# 5-HEPE

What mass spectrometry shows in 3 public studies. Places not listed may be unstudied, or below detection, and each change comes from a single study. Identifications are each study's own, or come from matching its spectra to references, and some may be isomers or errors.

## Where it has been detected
- HCCLM3 cells (Homo sapiens) | 1 study
- colon (Mus musculus) | 1 study
- bronchoalveolar lavage fluid (Mus musculus) | 1 study

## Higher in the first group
- bronchoalveolar lavage fluid of C57BL/6 mice | influenza PR8 infection (day 3) vs PBS mock | 4.1-fold (n=5)
- bronchoalveolar lavage fluid of C57BL/6 mice | influenza PR8 infection (day 6) vs PBS mock | 13-fold (n=5)
- bronchoalveolar lavage fluid of C57BL/6 mice | influenza PR8 infection (day 9) vs PBS mock | 11-fold (n=5)
- bronchoalveolar lavage fluid of C57BL/6 mice | influenza PR8 infection (day 11) vs PBS mock (day 11) | 4.8-fold (n=5)